Title: PE 38:4

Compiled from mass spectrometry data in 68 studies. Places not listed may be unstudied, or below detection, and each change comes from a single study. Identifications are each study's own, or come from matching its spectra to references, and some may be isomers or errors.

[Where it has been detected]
* blood serum (Homo sapiens)	9 studies
* blood plasma (Homo sapiens)	7 studies
* liver (Mus musculus)	6 studies
* blood serum (Mus musculus)	5 studies
* heart (Mus musculus)	2 studies
* jejunal mucosa (Anas platyrhynchos)	1 study
* skin (Anas platyrhynchos)	1 study
* young adult (Caenorhabditis elegans)	1 study
* adult (Caenorhabditis elegans)	1 study
* seminal plasma (Gallus gallus)	1 study
* peripheral blood mononuclear cells (Homo sapiens)	1 study
* foreskin fibroblasts (Homo sapiens)	1 study
* iPSC-derived neural cells (Homo sapiens)	1 study
* MDA-MB-468 cells (Homo sapiens)	1 study
* skeletal muscle (Homo sapiens)	1 study
* heart left ventricle (Homo sapiens)	1 study
* neuroblastoma PDX-derived organoid cells (Homo sapiens)	1 study
* saliva (Homo sapiens)	1 study
* skin fibroblasts (Homo sapiens)	1 study
* urine (Homo sapiens)	1 study
* breast milk (Homo sapiens)	1 study
* colorectal cancer organoids (Homo sapiens)	1 study
* blood plasma (Homo sapiens with Plasmodium falciparum)	1 study
* THP-1 macrophages (Homo sapiens)	1 study
* brain organoids (Homo sapiens)	1 study
* OVCAR-8 cells (Homo sapiens)	1 study
* corpus callosum (Homo sapiens)	1 study
* monocyte-derived macrophages (Homo sapiens with Mycobacterium tuberculosis)	1 study
* sperm (Mus musculus)	1 study
* gastrocnemius muscle (Mus musculus)	1 study
* C2C12 cells (Mus musculus)	1 study
* inner ear (Mus musculus)	1 study
* CD8-positive T cells (Mus musculus)	1 study
* brown adipose tissue (Mus musculus)	1 study
* alveolar macrophages (Mus musculus)	1 study
* ovary (Mytilus edulis)	1 study
* testis (Mytilus edulis)	1 study
* brain (Rattus norvegicus)	1 study
* leaf (Solanum lycopersicum)	1 study
* blood serum (Sus scrofa)	1 study
* biceps femoris muscle (Sus scrofa)	1 study

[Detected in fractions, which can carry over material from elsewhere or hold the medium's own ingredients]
* liver, microsomes (Gadus morhua)	1 study
* blood plasma, very-low-density lipoproteins (Homo sapiens)	1 study
* BV-2 cells, culture medium (Mus musculus)	1 study
* hepatocytes, lipid droplets (Mus musculus)	1 study

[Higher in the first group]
* intratracheal LPS (8 h) vs saline [serum of male C57BL/6 mice]: 4.1× (n=5)
* MMD re-expression vs empty vector, both in MMD knockout [human OVCAR-8 ovarian carcinoma cells]: 1.6× (n=3)

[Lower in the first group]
* chronic hepatitis B immune active phase vs healthy [human blood serum]: 1.5× (n=12)
* 48 h activation vs naive (0 h) [splenic CD8+ T cells from 8-week-old C57BL/6J mice, cultured in vitro]: 1.7× (n=3)
* 96 h after activation vs naive (0 h) [splenic CD8+ T cells from 8-week-old C57BL/6J mice, cultured in vitro]: 2.9× (n=3)
* MMD knockout (empty vector) vs non-targeting control [human OVCAR-8 ovarian carcinoma cells]: 2.2× (n=3)
* FACS sorting vs directly pelleted [thioglycollate-elicited peritoneal macrophages of 12-week-old C57BL/6 mice]: 2.2× (n=5)

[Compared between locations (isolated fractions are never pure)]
* ovary vs testis [Mytilus edulis]: 9.1× lower (n=43)